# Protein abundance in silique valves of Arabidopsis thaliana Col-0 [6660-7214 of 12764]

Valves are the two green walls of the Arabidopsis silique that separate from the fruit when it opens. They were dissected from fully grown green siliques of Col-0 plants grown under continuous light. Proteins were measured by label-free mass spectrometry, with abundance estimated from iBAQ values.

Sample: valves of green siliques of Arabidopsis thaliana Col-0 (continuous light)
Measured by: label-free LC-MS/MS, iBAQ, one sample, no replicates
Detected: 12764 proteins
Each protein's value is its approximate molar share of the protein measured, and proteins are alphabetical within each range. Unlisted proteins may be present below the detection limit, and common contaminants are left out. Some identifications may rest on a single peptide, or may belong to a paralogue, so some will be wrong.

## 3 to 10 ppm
symbol	protein name
3BETAHSD/D1	3beta-hydroxysteroid-dehydrogenase/decarboxylase isoform 1
4CLL4	OPC-6:CoA ligase
AAP5	Amino acid permease 5
ABCB21	ABC transporter B family member 21
ABCG34	ABC transporter G family member 34
AGO5	Protein argonaute 5
AHL9	AT-hook motif nuclear-localized protein 9
AHP5	Histidine-containing phosphotransfer protein 5
AIG2A	Protein AIG2 A
AIP2	E3 ubiquitin-protein ligase AIP2
AIPP3	ASI1-immunoprecipitated protein 3
ALF4	Aberrant root formation protein 4
ALG11	GDP-Man:Man(3)GlcNAc(2)-PP-Dol alpha-1,2-mannosyltransferase
ALIS2	Putative ALA-interacting subunit 2
AN	C-terminal binding protein AN
ANTR1	Sodium-dependent phosphate transport protein 1, chloroplastic
AOX4	Ubiquinol oxidase 4, chloroplastic/chromoplastic
APC3	Calcium-dependent mitochondrial ATP-magnesium/phosphate carrier protein 3
APY5	Probable apyrase 5
ARAC10	Rac-like GTP-binding protein ARAC10
ARF2	Auxin response factor 2
ARI7	Probable E3 ubiquitin-protein ligase ARI7
ARP3	Actin-related protein 3
At1g01630	Putative polyphosphoinositide binding protein
At1g03440	Leucine-rich repeat (LRR) family protein
At1g04830	Ypt/Rab-GAP domain of gyp1p superfamily protein
At1g04900	Protein arginine methyltransferase NDUFAF7
At1g04990	Zinc finger CCCH domain-containing protein 3
At1g05840	Eukaryotic aspartyl protease family protein
At1g07790	Histone H2B.1
At1g08220	AT1G08220-like protein
At1g09160	Probable protein phosphatase 2C 5
At1g10410	(thale cress) hypothetical protein
At1g12830	F13K23.8 protein
At1g13190	F3F19.21 protein
At1g13920	Remorin family protein
At1g16520	(thale cress) hypothetical protein
At1g17640	RRM domain-containing protein
At1g20770	Vacuolar ATPase assembly protein VMA22
At1g21370	(thale cress) hypothetical protein
At1g21660	AT1G21660 protein
At1g23205	(thale cress) hypothetical protein
At1g24300	GYF domain-containing protein
At1g26740	Large ribosomal subunit protein bL32m
At1g26750	Small ribosomal subunit protein mS23
At1g26761	Arabinanase/levansucrase/invertase
At1g27350	At1g27330
At1g27385	Uncharacterized protein At1g27385
At1g29030	Apoptosis inhibitory protein 5 (API5)
At1g30680	Twinkle homolog protein, chloroplastic/mitochondrial
At1g34300	G-type lectin S-receptor-like serine/threonine-protein kinase At1g34300
At1g36320	Uncharacterized protein
At1g43900	Probable protein phosphatase 2C 11
At1g47640	BOS complex subunit TMEM147
At1g47840	Hexokinase-like 1 protein
At1g48200	At1g48200
At1g51540	At1g51540
At1g52590	DCC family protein At1g52590, chloroplastic
At1g56660	Uncharacterized protein
At1g58430	GDSL esterase/lipase At1g58430
At1g60620	DNA-directed RNA polymerases I and III subunit RPAC1
At1g62730	At1g62730
At1g64385	At1g64385
At1g64890	Probable folate-biopterin transporter 7
At1g65985	Uncharacterized protein At1g65985
At1g66900	(thale cress) hypothetical protein
At1g66940	non-specific serine/threonine protein kinase
At1g67600	Acid phosphatase/vanadium-dependent haloperoxidase-related protein
At1g67950	RRM domain-containing protein
At1g68185	Ubiquitin-like superfamily protein
At1g70190	F20P5.9 protein
At1g71070	At1g71070/F23N20_6
At1g71350	At1g71350
At1g72480	Uncharacterized protein At1g72480
At1g73460	Uncharacterized protein At1g73460
At1g73920	Partial AB-hydrolase lipase domain-containing protein
At1g73940	(thale cress) hypothetical protein
At1g74280	Alpha/beta-Hydrolases superfamily protein
At1g74530	At1g74530
At1g75140	Uncharacterized membrane protein At1g75140
At1g75460	ATP-dependent protease La (LON) domain protein
At1g76060	Uncharacterized protein At1g76060
AT1G80620	
At2g05790	glucan endo-1,3-beta-D-glucosidase
At2g14110	Haloacid dehalogenase-like hydrolase (HAD) superfamily protein
At2g15900	Sorting nexin-13
At2g16790	Gluconokinase
At2g16900	Expressed protein
AT2G17240	
At2g19130	G-type lectin S-receptor-like serine/threonine-protein kinase At2g19130
At2g19340	Uncharacterized protein At2g19340
At2g21860	At2g21860/F7D8.18
At2g23840	HNH nuclease domain-containing protein
At2g25355	Ribosomal RNA-processing protein 40
At2g25530	AFG1-like ATPase family protein
At2g25570	Binding protein
At2g26600	glucan endo-1,3-beta-D-glucosidase
At2g27090	At2g27090
At2g27900	AT2G27900 protein
At2g30270	Protein LURP-one-related 7
At2g31560	Uncharacterized protein At2g31560
At2g31740	S-adenosyl-L-methionine-dependent methyltransferases superfamily protein
At2g32150	Haloacid dehalogenase-like hydrolase (HAD) superfamily protein
At2g32160	carnosine N-methyltransferase
At2g36410	Expressed protein
At2g37050	Putative receptor-like protein kinase
At2g37160	Uncharacterized protein At2g37160
At2g41900	Zinc finger CCCH domain-containing protein 30
At2g41950	At2g41950/T6D20.26
At2g43620	Endochitinase At2g43620
At2g44200	At2g44200/F6E13.34
At3g01060	Lysine-tRNA ligase
AT3G01740	
At3g02650	Small ribosomal subunit protein mS80 (rPPR6)
At3g03060	AAA+ ATPase domain-containing protein
At3g03120	ADP-ribosylation factor
At3g03560	Uncharacterized protein
At3g04180	Germin-like protein subfamily 1 member 4
At3g04490	Exportin-4
At3g04650	AT3g04650/F7O18_13
At3g05160	Sugar transporter ERD6-like 10
AT3G05990	
At3g07030	Alba DNA/RNA-binding protein
AT3G07750	
At3g08860	Alanine--glyoxylate aminotransferase 2 homolog 3, mitochondrial
At3g08910	J domain-containing protein
At3g08947	ARM repeat superfamily protein
At3g08960	ARM repeat superfamily protein
At3g09310	UPF0161 protein At3g09310
At3g09890	(thale cress) hypothetical protein
AT3G10630	Glycosyltransferase
At3g11320	Probable sugar phosphate/phosphate translocator At3g11320
At3g12685	Acid phosphatase/vanadium-dependent haloperoxidase-related protein
At3g13990	GBF-interacting protein 1 N-terminal domain-containing protein
At3g17460	Uncharacterized protein
At3g18580	(thale cress) hypothetical protein
At3g18760	Translation elongation factor EF1B/ribosomal protein S6 family protein
At3g19740	P-loop containing nucleoside triphosphate hydrolases superfamily protein
At3g19895	PUB 62/63 C-terminal domain-containing protein
At3g20300	Extracellular ligand-gated ion channel protein (DUF3537)
At3g21600	Senescence/dehydration-associated protein-like protein
At3g22860	Eukaryotic translation initiation factor 3 subunit C
At3g24040	Glycosyltransferase
At3g24180	Non-lysosomal glucosylceramidase
At3g24530	AAA-type ATPase family protein / ankyrin repeat family protein
AT3G26780	
At3g28100	WAT1-related protein At3g28100
At3g29010	BPL/LPL catalytic domain-containing protein
At3g29130	KxDL motif protein
At3g44020	Uncharacterized protein
At3g47610	(thale cress) hypothetical protein
At3g49601	Pre-mRNA-splicing factor
AT3G49800	
At3g50370	Uncharacterized protein
At3g50860	AP-3 complex subunit sigma
At3g51320	Pentatricopeptide repeat-containing protein At3g51320
At3g53490	Uncharacterized protein At3g53490
AT3G56010	
At3g56210	ARM repeat superfamily protein
At3g57320	Threonine-tRNA ligase 2
At3g57340	J domain-containing protein
At3g57380	Glycosyltransferase family 61 protein
At3g62080	Uncharacterized protein At3g62080
At3g62810	(thale cress) hypothetical protein
At4g00780	MATH domain-containing protein
At4g01935	Insulin-induced protein
At4g05220	(thale cress) hypothetical protein
At4g06599	Ubiquitin-like domain-containing CTD phosphatase
At4g07390	Mannose-P-dolichol utilization defect 1 protein homolog 2
At4g08330	Uncharacterized protein At4g08330, chloroplastic
At4g08690	(thale cress) hypothetical protein
AT4G09467	
At4g10010	Protein kinase superfamily protein
AT4G10030	
At4g10360	AT4G10360 protein
At4g11160	Translation initiation factor IF-2, mitochondrial
At4g13220	AT4G13220 protein
At4g14342	Uncharacterized protein At4g14342
AT4G14350	
At4g14600	Bet1-like protein At4g14600
At4g15930	Dynein light chain
At4g16710	(thale cress) hypothetical protein
At4g19450	Major facilitator superfamily protein
At4g20720	GD3B
At4g22000	(thale cress) hypothetical protein
At4g24380	Dihydrofolate reductase
At4g24805	(thale cress) hypothetical protein
At4g26550	Vesicle transport protein
At4g27270	Probable NAD(P)H dehydrogenase (quinone) FQR1-like 1
At4g28380	Cell wall hydroxyproline-rich glycoprotein
At4g31350	Core-2/I-branching beta-1,6-N-acetylglucosaminyltransferase family protein
At4g31540	Exocyst subunit Exo70 family protein
At4g31570	Nucleoporin
At4g32900	peptidyl-tRNA hydrolase
At4g33820	Endo-1,4-beta-xylanase 5-like
At4g35110	(thale cress) hypothetical protein
At4g35140	Transducin/WD40 repeat-like superfamily protein
At4g35240	DNA-directed RNA polymerase subunit beta, putative (DUF630 and DUF632)
At4g35500	non-specific serine/threonine protein kinase
At4g37020	Uncharacterized protein
At4g37420	Glycosyltransferase family 92 protein
AT4G38500	
At4g38550	Phospholipase-like protein (PEARLI 4) family protein
At5g01210	AT5g01210/F7J8_190
At5g01710	Methyltransferase
AT5G02710	
At5g05360	At5g05360
At5g05570	V-SNARE coiled-coil homology domain-containing protein
At5g06110	Cell division related protein-like
At5g06440	AT5G06440 protein
At5g10290	Probable LRR receptor-like serine/threonine-protein kinase At5g10290
At5g11280	(thale cress) hypothetical protein
At5g11640	Thioredoxin superfamily protein
At5g12260	Uncharacterized protein
At5g12410	THUMP domain-containing protein
At5g14285	TLC domain-containing protein At5g14285
At5g14550	(thale cress) hypothetical protein
At5g15270	RNA-binding KH domain-containing protein
At5g15780	Proline-rich protein
At5g16060	COX assembly mitochondrial protein
At5g17390	(thale cress) hypothetical protein
AT5G17900	
AT5G17930	
At5g18470	Bulb-type lectin domain-containing protein
At5g18630	Alpha/beta-Hydrolases superfamily protein
At5g18920	CHCH domain-containing protein
At5g22880	Histone H2B.10
At5g23340	(thale cress) hypothetical protein
At5g23590	(thale cress) hypothetical protein
At5g23920	DUF7733 domain-containing protein
At5g35680	Eukaryotic translation initiation factor 4C
AT5G35690	
At5g35735	Cytochrome b561 and DOMON domain-containing protein At5g35735
At5g38460	Probable dolichyl pyrophosphate Man9GlcNAc2 alpha-1,3-glucosyltransferase
At5g38910	Putative germin-like protein subfamily 1 member 9
AT5G41020	
AT5G41350	
At5g41940	Rab-GAP TBC domain-containing protein
AT5G42760	
At5g43450	1-aminocyclopropane-1-carboxylate oxidase homolog 10
At5g44005	(thale cress) hypothetical protein
At5g44600	S-adenosyl-L-methionine-dependent methyltransferases superfamily protein
At5g46420	Uncharacterized protein At5g46420
At5g46710	(thale cress) hypothetical protein
At5g47530	Cytochrome b561 and DOMON domain-containing protein At5g47530
At5g49530	SIN-like family protein
At5g51220	Uncharacterized protein At5g51220
At5g51840	RAB6-interacting golgin
At5g53310	(thale cress) hypothetical protein
At5g53800	Uncharacterized protein
At5g54830	Cytochrome b561, DM13 and DOMON domain-containing protein At5g54830
At5g55640	(thale cress) hypothetical protein
At5g55670	(thale cress) hypothetical protein
At5g57610	Protein kinase domain-containing protein
At5g57840	Uncharacterized protein
At5g57950	PDZ domain-containing protein
AT5G57960	
At5g58020	(thale cress) hypothetical protein
At5g59390	XH/XS domain-containing protein
At5g59960	K-stimulated pyrophosphate-energized sodium pump protein
At5g61310	Probable cytochrome c oxidase subunit 5C-3
At5g61540	Probable isoaspartyl peptidase/L-asparaginase 3
At5g62130	Post-GPI attachment to proteins factor 3
At5g63010	Diphthine methyltransferase
AT5G63040	
At5g65910	BSD domain-containing protein
ATEXO70E1	
ATG18C	Autophagy-related protein 18c
ATG4A	Cysteine protease ATG4a
ATILP1	
ATJ72	Chaperone protein dnaJ 72
ATSAR1	
ATXR2	Histone-lysine N-methyltransferase ATXR2
AUG2	AUGMIN subunit 2
AUXI1	Auxilin-related protein 1
AVT3A	Amino acid transporter AVT3A
AVT6D	Amino acid transporter AVT6D
AZF2	Zinc finger protein AZF2
B'THETA	Serine/threonine protein phosphatase 2A 57 kDa regulatory subunit B' theta isoform
BAGP1	BAG-associated GRAM protein 1
BBD2	Bifunctional nuclease 2
BBX18	B-box zinc finger protein 18
BIO3-BIO1	Bifunctional dethiobiotin synthetase/7,8-diamino-pelargonic acid aminotransferase, mitochondrial
BLH3	BEL1-like homeodomain protein 3
BOR3	Probable boron transporter 3
BSH	Chromatin structure-remodeling complex protein BSH
BSL3	Serine/threonine-protein phosphatase BSL3
CAT4	Cationic amino acid transporter 4, vacuolar
CBL1	Calcineurin B-like protein 1
CBP60A	Calmodulin-binding protein 60 A
CBSDUFCH1	Putative DUF21 domain-containing protein At3g13070, chloroplastic
CCB4	Protein COFACTOR ASSEMBLY OF COMPLEX C SUBUNIT B CCB4, chloroplastic
CEP2	KDEL-tailed cysteine endopeptidase CEP2
CER16	Protein ECERIFERUM 16
CHX18	Cation/H(+) antiporter 18
CIP7	COP1-interacting protein 7
CKA1	Casein kinase II subunit alpha-1
CKL8	Casein kinase 1-like protein 8
CKS2	Cyclin-dependent kinases regulatory subunit 2
CKX2	Cytokinin dehydrogenase 2
CLPB4	Chaperone protein ClpB4, mitochondrial
CML12	Calmodulin-like protein 12
COX15	Heme A synthase COX15
CPK17	Calcium-dependent protein kinase 17
CPK7	Calcium-dependent protein kinase 7
CPL1	RNA polymerase II C-terminal domain phosphatase-like 1
CPL4	RNA polymerase II C-terminal domain phosphatase-like 4
CPLS1	ATP-dependent Clp protease adapter protein CLPS1, chloroplastic
CRK43	Cysteine-rich receptor-like protein kinase 43
CRR7	Protein CHLORORESPIRATORY REDUCTION 7, chloroplastic
CRY2	Cryptochrome-2
CSTF64	Cleavage stimulating factor 64
CSTF77	Cleavage stimulation factor subunit 77
CSU2	Protein COP1 SUPPRESSOR 2
CXE11	Probable carboxylesterase 11
CXIP4	CAX-interacting protein 4
CYCL1-1	Cyclin-L1-1
CYCT1-4	Cyclin-T1-4
CYP23	Peptidyl-prolyl cis-trans isomerase CYP23
CYP710A2	Cytochrome P450 710A2
CYP71B3	Cytochrome P450 71B3
CYP72A7	
CYP82G1	Dimethylnonatriene synthase
CYP94B3	Cytochrome P450 94B3
DET2	Steroid 5-alpha-reductase DET2
DHS	Deoxyhypusine synthase
DJC76	Chaperone protein dnaJ C76, chloroplastic
DPBF3	ABSCISIC ACID-INSENSITIVE 5-like protein 2
DRT111	DNA-damage-repair/toleration protein 111
DSPTP1B	Dual specificity protein phosphatase 1B
E1-BETA-2	Pyruvate dehydrogenase E1 component subunit beta-3, chloroplastic
E2FB	Transcription factor E2FB
ECA3	Calcium-transporting ATPase 3, endoplasmic reticulum-type
EDR1	Serine/threonine-protein kinase EDR1
EIF(ISO)4G2	Eukaryotic translation initiation factor isoform 4G-2
EIF4B3	Eukaryotic translation initiation factor 4B3
EIN2	Ethylene-insensitive protein 2
ELF4	Protein EARLY FLOWERING 4
ELF5A-1	Eukaryotic translation initiation factor 5A-1
EML4	Protein EMSY-LIKE 4
ESP3	Pre-mRNA-splicing factor ATP-dependent RNA helicase DEAH1
EX2	Protein EXECUTER 2, chloroplastic
EXA1	Protein ESSENTIAL FOR POTEXVIRUS ACCUMULATION 1
FAB1A	1-phosphatidylinositol-3-phosphate 5-kinase FAB1A
FAB1D	Putative 1-phosphatidylinositol-3-phosphate 5-kinase FAB1D
FGT1	Protein FORGETTER 1
FHY3	Protein FAR-RED ELONGATED HYPOCOTYL 3
FIE	Polycomb group protein FERTILIZATION-INDEPENDENT ENDOSPERM
FIP2	FH protein interacting protein FIP2
FIS1B	Mitochondrial fission 1 protein B
FKGP	Bifunctional fucokinase/GDP-fucose pyrophosphorylase
FLA17	Fasciclin-like arabinogalactan protein 17
GALT6	Hydroxyproline O-galactosyltransferase GALT6
GAUT3	Probable galacturonosyltransferase 3
GC2	Golgin candidate 2
GHR1	LRR receptor-like serine/threonine-protein kinase GHR1
GILP	GSH-induced LITAF domain protein
GNT2	Alpha-1,6-mannosyl-glycoprotein 2-beta-N-acetylglucosaminyltransferase
GONST3	GDP-mannose transporter GONST3
GRXS2	Monothiol glutaredoxin-S2
GT-2	Trihelix transcription factor GT-2
GT15	Probable xyloglucan galactosyltransferase GT15
GT19	Probable xyloglucan galactosyltransferase GT19
GTE7	Transcription factor GTE7
HAB2	Protein phosphatase 2C 7
HAG1	Histone acetyltransferase GCN5
HIC	3-ketoacyl-CoA synthase 13
HINT4	Bifunctional adenosine 5'-phosphosulfate phosphorylase/adenylylsulfatase HINT4
HLP	Large ribosomal subunit protein uL14mz
HMGB9	High mobility group B protein 9
HPAT2	Hydroxyproline O-arabinosyltransferase 2
HPAT3	Hydroxyproline O-arabinosyltransferase 3
HPGT2	Hydroxyproline O-galactosyltransferase HPGT2
HPT1	Homogentisate phytyltransferase 1, chloroplastic
HSFA5	Heat stress transcription factor A-5
HSP21.7	21.7 kDa class VI heat shock protein
HST1	Protein HASTY 1
HUA1	Zinc finger CCCH domain-containing protein 37
HVA22F	HVA22-like protein f
IAA18	Auxin-responsive protein IAA18
IP5P2	Type I inositol polyphosphate 5-phosphatase 2
ITN1	Ankyrin repeat-containing protein ITN1
JAL5	Jacalin-related lectin 5
JOX1	Jasmonate-induced oxygenase 1
KAPP	Protein phosphatase 2C 70
KIC	Calcium-binding protein KIC
KIN1	Stress-induced protein KIN1
KIN13A	Kinesin-like protein KIN-13A
KIN7K	Kinesin-like protein KIN-7K, chloroplastic
KIWI	RNA polymerase II transcriptional coactivator KIWI
LAC2	Laccase-2
LAC6	Laccase-6
LACS2	Long chain acyl-CoA synthetase 2
LARP1C	La-related protein 1C
LCR62	Putative defensin-like protein 170
LPR1	Multicopper oxidase LPR1
LRK10L-1.1	LEAF RUST 10 DISEASE-RESISTANCE LOCUS RECEPTOR-LIKE PROTEIN KINASE-like 1.1
LSM3A	Sm-like protein LSM3A
LUT2	Lycopene epsilon cyclase, chloroplastic
MAD1	Mitotic spindle checkpoint protein MAD1
MAP65-6	65-kDa microtubule-associated protein 6
MAP70.5	Microtubule-associated protein 70-5
MED20A	Mediator of RNA polymerase II transcription subunit 20a
MED23	Mediator of RNA polymerase II transcription subunit 23
MED25	Mediator of RNA polymerase II transcription subunit 25
MED32	Mediator of RNA polymerase II transcription subunit 32
MED4	Mediator of RNA polymerase II transcription subunit 4
MED6	Mediator of RNA polymerase II transcription subunit 6
MFDX1	Adrenodoxin-like protein 1, mitochondrial
MKK4	Mitogen-activated protein kinase kinase 4
ML2	Protein MEI2-like 2
MLP31	MLP-like protein 31
MOR1	Protein MOR1
MPK16	Mitogen-activated protein kinase 16
MTACP1	Acyl carrier protein 1, mitochondrial
NAP1	Protein NAP1
NCER1	Neutral ceramidase 1
NDT1	Nicotinamide adenine dinucleotide transporter 1, chloroplastic
NEDP1	NEDD8-specific protease 1
NPF5.15	Protein NRT1/ PTR FAMILY 5.15
NPGR2	Protein NPGR2
NRT2.7	High affinity nitrate transporter 2.7
NUP133	Nuclear pore complex protein NUP133
OFUT35	O-fucosyltransferase 35
OFUT36	O-fucosyltransferase 36
OSCA1.3	Hyperosmolality-gated Ca2+ permeable channel 1.3
OSCA1.8	Hyperosmolality-gated Ca2+ permeable channel 1.8
OTU11	OVARIAN TUMOR DOMAIN-containing deubiquitinating enzyme 11
OXA1	Mitochondrial inner membrane protein OXA1
OXA1L	Mitochondrial inner membrane protein OXA1-like
PAL3	Phenylalanine ammonia-lyase 3
PAM16L2	Mitochondrial import inner membrane translocase subunit PAM16 like 2
PAT07	Probable protein S-acyltransferase 7
PAT08	Protein S-acyltransferase 8
PBS1	Serine/threonine-protein kinase PBS1
PCAP2	Plasma membrane-associated cation-binding protein 2
PCMP-H66	Pentatricopeptide repeat-containing protein At2g15690, mitochondrial
PER25	Peroxidase 25
PER54	Peroxidase 54
PERK15	Proline-rich receptor-like protein kinase PERK15
PFD1	Prefoldin subunit 1
PHOT1	Phototropin-1
PIF4	Transcription factor PIF4
PILS5	Protein PIN-LIKES 5
PME6	Probable pectinesterase/pectinesterase inhibitor 6
PNM1	Small ribosomal subunit protein mL104 (rPPR9)
POT8	Potassium transporter 8
PPC3	Phosphoenolpyruvate carboxylase 3
PRA1F4	PRA1 family protein F4
PRA1H	PRA1 family protein H
PRFB2	Peptide chain release factor PrfB2, chloroplastic
PROT1	Proline transporter 1
PRP38	Pre-mRNA-splicing factor 38
PRS2	Ribose-phosphate pyrophosphokinase 2, chloroplastic
PRT1	E3 ubiquitin-protein ligase PRT1
PTAC3	
PTB	Polypyrimidine tract-binding protein homolog 1
PUB6	U-box domain-containing protein 6
PUB62	U-box domain-containing protein 62
PUMP2	Mitochondrial uncoupling protein 2
PUMP4	Mitochondrial uncoupling protein 4
PUP11	Probable purine permease 11
PYL2	Abscisic acid receptor PYL2
RABA2B	Ras-related protein RABA2b
RABC2B	Ras-related protein RABC2b
RABE1E	Ras-related protein RABE1e
RACK1B	Small ribosomal subunit protein RACK1y
RBL3	RHOMBOID-like protein 3
RBP47B	Polyadenylate-binding protein RBP47B
RGLG3	E3 ubiquitin-protein ligase RGLG3
RGS1	Regulator of G-protein signaling 1
RH30	DEAD-box ATP-dependent RNA helicase 30
RH42	DEAD-box ATP-dependent RNA helicase 42
RLK7	Receptor-like protein kinase 7
ROS1	DNA glycosylase/AP lyase ROS1
RP2	Pyruvate, phosphate dikinase regulatory protein 2
RPA1A	Replication protein A 70 kDa DNA-binding subunit A
RPL10A	Large ribosomal subunit protein uL16z
rpoB	DNA-directed RNA polymerase subunit beta
rpoC1	DNA-directed RNA polymerase subunit beta'
RPP2D	Large ribosomal subunit protein P2w
RPS16-2	Small ribosomal subunit protein bS16m/bS16c
RPS26A	Small ribosomal subunit protein eS26y
RRP4	Exosome complex component RRP4 homolog
RRP44A	Exosome complex exonuclease RRP44 homolog A
RSA1	Protein SHORT ROOT IN SALT MEDIUM 1
RTNLB14	Reticulon-like protein B14
RUS1	Protein root UVB sensitive 1, chloroplastic
SAC3	Phosphoinositide phosphatase SAC3
SAC4	Phosphoinositide phosphatase SAC4
SAE1A	SUMO-activating enzyme subunit 1A
SAP13	Zinc finger AN1 and C2H2 domain-containing stress-associated protein 13
SBT3.3	Subtilisin-like protease SBT3.3
SBT4.11	Subtilisin-like protease SBT4.11
SD25	G-type lectin S-receptor-like serine/threonine-protein kinase SD2-5
SERGT1	Peptidyl serine alpha-galactosyltransferase
SEU	Transcriptional corepressor SEUSS
SFC1	Mitochondrial succinate-fumarate transporter 1
SGR2	Phospholipase SGR2
SHH2	Protein SAWADEE HOMEODOMAIN HOMOLOG 2
SHM7	Serine hydroxymethyltransferase 7
SIZ1	E3 SUMO-protein ligase SIZ1
SKIP16	F-box protein SKIP16
SKIP22	F-box protein SKIP22
SNL3	Paired amphipathic helix protein Sin3-like 3
SNM1	DNA cross-link repair protein SNM1
SQE1	Squalene epoxidase 1
SQE6	Squalene epoxidase 6
SRM1	Transcription factor SRM1
SRP9	Signal recognition particle 9 kDa protein
STKL1	Transcription factor STKL1
STY8	Serine/threonine-protein kinase STY8
SULTR3;1	Sulfate transporter 3.1
SWI3C	SWI/SNF complex subunit SWI3C
SYP21	Syntaxin-21
TAF10	Transcription initiation factor TFIID subunit 10
TAF12B	Transcription initiation factor TFIID subunit 12b
TAF5	Transcription initiation factor TFIID subunit 5
TAF6	Transcription initiation factor TFIID subunit 6
TBL26	Protein trichome birefringence-like 26
TBL45	Protein trichome birefringence-like 45
TET2	Tetraspanin-2
TFCC	Tubulin-folding cofactor C
TFIIB1	Transcription initiation factor IIB-1
TGH	G patch domain-containing protein TGH
THO2	THO complex subunit 2
THO5B	THO complex subunit 5B
TIM22-2	Chloroplastic import inner membrane translocase subunit TIM22-2
TMN10	Transmembrane 9 superfamily member 10
TOL4	TOM1-like protein 4
TPST	Protein-tyrosine sulfotransferase
TT9	Protein TRANSPARENT TESTA 9
UBA2B	UBP1-associated protein 2B
UBP8	Ubiquitin carboxyl-terminal hydrolase 8
UCH1	Ubiquitin carboxyl-terminal hydrolase
UGD1	UDP-glucose 6-dehydrogenase 1
UGT71C1	Flavonol 3-O-glucosyltransferase UGT71C1
UGT73B3	UDP-glycosyltransferase 73B3
UGT73C2	UDP-glycosyltransferase 73C2
UGT87A2	UDP-glycosyltransferase 87A2
UKL1	Uridine/cytidine kinase UKL1, chloroplastic
VAMP724	Vesicle-associated membrane protein 724
VCR	Varicose-related protein
VIP4	Protein LEO1 homolog
VIP5	Protein RTF1 homolog
VPS34	Phosphatidylinositol 3-kinase VPS34
WAKL8	Wall-associated receptor kinase-like 8
WIP3	WPP domain-interacting protein 3
WLIM1	LIM domain-containing protein WLIM1
WRKY39	Probable WRKY transcription factor 39
XEG113	Arabinosyltransferase XEG113
XPO1B	Protein EXPORTIN 1B
XRCC4	DNA repair protein XRCC4
XTH32	Probable xyloglucan endotransglucosylase/hydrolase protein 32
YY1	Zinc finger transcription factor YY1